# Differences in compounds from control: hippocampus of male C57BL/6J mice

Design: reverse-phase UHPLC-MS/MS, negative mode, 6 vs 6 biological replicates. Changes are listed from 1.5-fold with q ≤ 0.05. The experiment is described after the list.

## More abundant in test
  Indoxyl sulfate  2x, 6/6 agree
  GDP  1.9x, 6/6 agree
  Pyridoxal 5'-phosphate  1.8x, 6/6 agree
  Xanthine  1.7x, 6/6 agree
  Threonine  1.6x, 6/6 agree
  Citrulline  1.5x, 6/6 agree

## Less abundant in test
  Arachidic acid  2.7x, 6/6 agree
  LPS 18:0  2.2x, 6/6 agree
  LPE 18:2  1.8x, 6/6 agree
  Stearic acid  1.8x, 6/6 agree
  LPE 20:3  1.6x, 6/6 agree
  Ascorbic acid  1.6x, 6/6 agree

The two groups: Semen Cuscutae flavonoids 120 mg/kg daily vs saline, both under chronic unpredictable mild stress. Male C57BL/6J mice underwent four weeks of chronic unpredictable mild stress. Each day they received orally either saline or 120 mg/kg of a flavonoid-rich fraction from the seeds of Cuscuta chinensis. The fraction contains kaempferol, quercetin and isorhamnetin glycosides, which are reported to ease depression-like behaviour. Hippocampi were profiled by untargeted LC-MS in negative ion mode.

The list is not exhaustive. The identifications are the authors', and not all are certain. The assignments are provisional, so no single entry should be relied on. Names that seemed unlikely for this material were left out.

Several changes run opposite to those caused by stress: stearic and arachidic acid and the lysophosphatidylethanolamines 18:2 and 20:3 are lower with treatment, while GDP and xanthine are higher. Indoxyl sulfate, formed in the liver from indole that gut bacteria make from tryptophan, doubles, which may reflect an effect of the extract on intestinal microbes or on food intake.